== GM3 18:1;O2/16:0 ==

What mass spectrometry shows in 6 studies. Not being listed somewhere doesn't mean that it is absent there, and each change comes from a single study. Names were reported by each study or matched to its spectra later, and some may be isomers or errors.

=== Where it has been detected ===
  blood plasma (Homo sapiens) | 2 studies
  Jurkat cells (Homo sapiens) | 1 study
  MOLT-4 cells (Homo sapiens) | 1 study
  TL-Om1 cells (Homo sapiens) | 1 study
  blood serum (Homo sapiens) | 1 study
  C2C12 cells (Mus musculus) | 1 study
  abdominal subcutaneous adipose tissue (Sus scrofa) | 1 study
  perivascular adipose tissue (Sus scrofa) | 1 study
  bone marrow adipose tissue (Sus scrofa) | 1 study
  subcutaneous adipose tissue (Sus scrofa) | 1 study
  intermuscular adipose tissue (Sus scrofa) | 1 study
  mammary adipose tissue (Sus scrofa) | 1 study
  pericardial adipose tissue (Sus scrofa) | 1 study